**CAR 17:0**

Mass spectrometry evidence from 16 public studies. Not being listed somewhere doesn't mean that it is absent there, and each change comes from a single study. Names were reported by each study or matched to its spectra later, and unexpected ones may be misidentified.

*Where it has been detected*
blood plasma (Homo sapiens)  3 studies
liver (Bos grunniens)  1 study
feces (Bos taurus)  1 study
colon (Homo sapiens)  1 study
feces (Homo sapiens)  1 study
esophageal squamous cell carcinoma cells (Homo sapiens)  1 study
colon (Macaca fascicularis)  1 study
stomach (Mus musculus)  1 study
epididymal white adipose tissue (Mus musculus)  1 study
skeletal muscle (Mus musculus)  1 study
blood serum (Mus musculus)  1 study
visceral white adipose tissue (Mus musculus)  1 study
embryonic stem cells (Mus musculus)  1 study
heart left ventricle (Mus musculus)  1 study
blood serum (Ovis aries)  1 study
liver (Rattus norvegicus)  1 study
heart (Sus scrofa)  1 study

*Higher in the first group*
liver left lateral lobe of male C57BL/6J mice; high-fat high-sucrose diet vs chow, both with NaCl water, 12 months old: 6-fold (n=8)